== Small molecules in whole uninfected Thitarodes xiaojinensis ghost moth larvae (negative-mode LC-MS) ==

Larvae of the ghost moth Thitarodes xiaojinensis, the natural host of the caterpillar fungus Ophiocordyceps sinensis, were reared in the laboratory on carrots at 15 °C. Uninfected larvae at the 8th instar were pooled, freeze-dried, ground and extracted with methanol. The extract was analysed by reversed-phase liquid chromatography with mass spectrometry in negative ion mode. These larvae serve as the uninfected reference for comparison with fungus-infected larvae.

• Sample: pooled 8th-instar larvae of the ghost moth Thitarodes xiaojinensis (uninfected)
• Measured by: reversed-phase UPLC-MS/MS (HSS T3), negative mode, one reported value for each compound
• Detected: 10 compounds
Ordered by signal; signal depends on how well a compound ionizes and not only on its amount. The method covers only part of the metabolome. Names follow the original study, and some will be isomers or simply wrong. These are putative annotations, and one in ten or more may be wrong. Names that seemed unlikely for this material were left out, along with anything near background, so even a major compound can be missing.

• Pyrophosphate
• Adenine
• Fructose
• Kynurenic acid
• Taurine
• Hypoxanthine
• Linoleic acid
• Malic acid
• FMN
• S-Adenosylhomocysteine

Pyrophosphate, adenine and fructose give the strongest signals among the named compounds, followed by kynurenic acid and taurine. Kynurenic acid comes from tryptophan through the kynurenine pathway, which insects also use to make ommochrome pigments. Signal strength in mass spectrometry depends on how well each compound ionizes, so the order is only a rough guide to amount.